Glucuronolactone

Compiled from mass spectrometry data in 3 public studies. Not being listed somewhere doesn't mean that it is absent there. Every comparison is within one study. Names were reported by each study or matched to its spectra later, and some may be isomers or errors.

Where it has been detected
- seedling (Arabidopsis thaliana)	1 study
- blood plasma (Homo sapiens)	1 study
- feces (Taeniopygia guttata)	1 study